Title: Erythrose

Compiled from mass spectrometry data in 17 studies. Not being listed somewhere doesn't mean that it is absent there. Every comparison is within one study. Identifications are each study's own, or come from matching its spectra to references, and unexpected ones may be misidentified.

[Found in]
- feces (Homo sapiens) | 3 studies
- milk (Bos taurus) | 1 study
- hypocotyl (Glycine max with Rhizoctonia solani) | 1 study
- blood serum (Homo sapiens) | 1 study
- urine (Homo sapiens) | 1 study
- meconium (Homo sapiens) | 1 study
- ISE6 cells (Ixodes scapularis) | 1 study
- ISE6 cells (Ixodes scapularis with Anaplasma phagocytophilum) | 1 study
- ISE6 cells (Ixodes scapularis with Borrelia burgdorferi) | 1 study
- ISE6 cells (Ixodes scapularis with Rickettsia buchneri) | 1 study
- MSIE cells (Mus musculus) | 1 study
- cecal contents (Mus musculus) | 1 study
- prostate (Mus musculus) | 1 study
- urine (Mus musculus) | 1 study
- liver (Mus musculus) | 1 study
- leaf (Nicotiana tabacum) | 1 study
- kidney (Rattus norvegicus) | 1 study
- liver (Rattus norvegicus) | 1 study
- grassland soil (microbial community) | 1 study

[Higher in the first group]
- bare (plant exclusion) vs vegetated grassland — topsoil (0–10 cm) from field plots of a grassland plant-exclusion experiment — 1.7× (n=7)